## Metabolites detected in unstimulated mouse RAW 264.7 macrophages by HILIC LC-MS

RAW 264.7 is a mouse macrophage-like cell line widely used to study innate immune signalling. These untreated cells served as the baseline in an experiment on the STING pathway. Polar metabolites and lipids were extracted from whole cells and profiled by untargeted hydrophilic-interaction chromatography with mass spectrometry.

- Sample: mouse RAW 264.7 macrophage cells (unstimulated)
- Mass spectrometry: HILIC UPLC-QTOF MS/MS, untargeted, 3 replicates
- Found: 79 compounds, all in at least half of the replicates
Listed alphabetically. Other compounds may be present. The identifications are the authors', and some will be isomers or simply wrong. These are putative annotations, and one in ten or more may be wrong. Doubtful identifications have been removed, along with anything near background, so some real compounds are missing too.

- 5'-Methylthioadenosine
- Acetyl-CoA
- Adenylosuccinic acid
- ADP
- Alanine
- Arginine
- Aspartic acid
- ATP
- Betaine
- CAR 16:0
- CAR 18:1
- CAR 2:0
- CAR 3:0
- CAR 4:0
- Carnitine
- CDP
- Cholesterol
- CMP
- Creatine
- CTP
- DG 16:0_16:0
- DG 16:0_18:1
- Fructose 1,6-bisphosphate
- Glutamic acid
- Glutamine
- Glutathione
- Glutathione disulfide
- Glycerophosphocholine
- Glycerophosphoethanolamine
- GMP
- Histidine
- Hypoxanthine
- Isoleucine
- LPC 14:0
- LPC 16:0
- LPC 18:1
- LPC O-16:0
- LPC P-16:0
- LPC P-18:0
- LPE 16:0
- LPE 18:1
- Lys-Leu
- MG 16:0
- MG 18:0
- NAD+
- NADP+
- Nicotinamide
- Ophthalmic acid
- PC 14:0_16:0
- PC 16:0_18:1
- PC 16:0_18:2
- PC 16:0_22:6
- PC 18:1_18:1
- PC O-16:0/18:1
- PC O-16:0/20:4
- PC P-18:0/18:1
- PC P-18:0/20:4
- PC P-18:0/22:6
- PE 18:0_20:4
- PE O-18:1_20:4
- Phosphocreatine
- Pro-Asp
- Pro-Gln
- Pro-Glu
- Pro-Leu
- Proline
- PS 16:0_18:1
- PS 18:0_20:4
- PS 18:0_22:6
- Pyridoxine
- S-Adenosylmethionine
- SM 18:1;O2/18:0
- SM 18:1;O2/18:1
- SM 18:1;O2/22:0
- SM 18:1;O2/24:1
- SM 34:1;O2
- Sphingosine
- Threonine
- UDP-galactose

The list spans central energy metabolism (ATP, ADP, NAD+, NADP+, acetyl-CoA, phosphocreatine), redox buffering (glutathione and its disulfide), and the carnitine shuttle with several acylcarnitines. Lysophospholipids, phosphatidylcholines, ether-linked and plasmalogen species, and sphingomyelins reflect the membrane lipids captured by this extraction.